Title: Cecal metabolites of male Sprague Dawley rats given orange juice, a sweetened fruity beverage or saline, and at baseline

Male Sprague Dawley rats on regular chow were gavaged twice daily for 28 days with saline, not-from-concentrate orange juice, or a sugar-sweetened fruity beverage containing at least 10% orange juice. The dose matched an adult drinking 300 mL a day. A further group was sampled at baseline, after one week of acclimatization and before any intervention. Cecal contents, which reflect both diet and gut microbial activity, were profiled by untargeted reversed-phase LC-MS in positive ion mode.

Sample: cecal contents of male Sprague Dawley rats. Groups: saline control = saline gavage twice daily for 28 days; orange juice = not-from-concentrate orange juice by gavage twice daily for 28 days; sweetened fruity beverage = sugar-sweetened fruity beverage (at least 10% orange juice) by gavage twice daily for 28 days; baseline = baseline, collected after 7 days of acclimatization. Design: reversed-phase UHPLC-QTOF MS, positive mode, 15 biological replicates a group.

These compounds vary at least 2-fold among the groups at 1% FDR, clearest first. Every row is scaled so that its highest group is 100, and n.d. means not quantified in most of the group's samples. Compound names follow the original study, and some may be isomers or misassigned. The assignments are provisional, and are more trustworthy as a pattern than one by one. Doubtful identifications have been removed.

* Phenethylamine — saline control = 4, orange juice = 29, sweetened fruity beverage = 100, baseline = 2
* Ornithine — saline control = 36, orange juice = 53, sweetened fruity beverage = 59, baseline = 100
* Val-Val — saline control = 48, orange juice = 26, sweetened fruity beverage = 50, baseline = 100
* Val-Phe — saline control = 100, orange juice = 26, sweetened fruity beverage = 41, baseline = 57
* N8-Acetylspermidine — saline control = 94, orange juice = 84, sweetened fruity beverage = 100, baseline = 37

Phenethylamine, an amine that gut bacteria make from phenylalanine, is highest in the sweetened-beverage group and low in the saline and baseline groups. Ornithine and Val-Val are highest at baseline, while N8-acetylspermidine is lower at baseline than in any of the 4-week groups. The baseline rats were sampled four weeks earlier and were younger, so their differences reflect age and timing as well as the absence of gavage.